== Distribution of polar metabolites among human plasma, red cell fraction and whole blood, negative-ion LC-MS ==

Heparinized blood from a single healthy adult was either quenched whole or first spun gently to give a plasma supernatant and a red-cell pellet. All three materials were analysed by HILIC Orbitrap mass spectrometry in negative-ion mode. Whole blood is a mixture of the other two, so its levels should usually fall between theirs.

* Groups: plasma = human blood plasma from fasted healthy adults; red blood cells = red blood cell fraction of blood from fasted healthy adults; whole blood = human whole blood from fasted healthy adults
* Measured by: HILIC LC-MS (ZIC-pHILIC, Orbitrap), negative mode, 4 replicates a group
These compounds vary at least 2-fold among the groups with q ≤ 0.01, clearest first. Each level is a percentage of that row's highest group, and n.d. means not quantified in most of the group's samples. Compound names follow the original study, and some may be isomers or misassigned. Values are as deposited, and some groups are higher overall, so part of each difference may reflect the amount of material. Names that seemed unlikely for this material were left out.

Diphosphoglyceric acid: plasma = <1, red blood cells = 100, whole blood = 69; Fructose 1,6-bisphosphate: plasma = <1, red blood cells = 100, whole blood = 80; Phosphoglyceric acid: plasma = <1, red blood cells = 100, whole blood = 73; 6-Phosphogluconic acid: plasma = <1, red blood cells = 100, whole blood = 80; GTP: plasma = 1, red blood cells = 100, whole blood = 82; Phosphoenolpyruvic acid: plasma = <1, red blood cells = 100, whole blood = 56; GDP: plasma = 3, red blood cells = 100, whole blood = 80; UDP-glucose: plasma = 3, red blood cells = 100, whole blood = 77; Pentose phosphate: plasma = 3, red blood cells = 100, whole blood = 63; UDP-glucuronic acid: plasma = 3, red blood cells = 100, whole blood = 94; Glucose 6-phosphate: plasma = 3, red blood cells = 100, whole blood = 75; Fructose 6-phosphate: plasma = 5, red blood cells = 100, whole blood = 80; Gluconic acid: plasma = 7, red blood cells = 100, whole blood = 74; UDP-N-acetylglucosamine: plasma = 10, red blood cells = 100, whole blood = 88; UMP: plasma = 6, red blood cells = 100, whole blood = 87; Aspartic acid: plasma = 17, red blood cells = 100, whole blood = 64; Sedoheptulose 7-phosphate: plasma = 18, red blood cells = 72, whole blood = 100; Guanosine: plasma = 100, red blood cells = 12, whole blood = 33; Citric acid: plasma = 100, red blood cells = 25, whole blood = 48; Quinolinic acid: plasma = 100, red blood cells = 35, whole blood = 54; Indoxyl sulfate: plasma = 100, red blood cells = 39, whole blood = 69.

Most phosphorylated sugars and glycolytic intermediates, along with 2,3-diphosphoglycerate, UDP-sugars and guanine nucleotides, are low in plasma and highest in the red-cell fraction, with whole blood in between. This fits the rule that charged phosphate esters stay trapped inside cells. Sedoheptulose 7-phosphate is an exception, peaking in whole blood. Guanosine, citrate, quinolinic acid and indoxyl sulfate instead peak in plasma. The four replicates are repeat draws from one person within a day.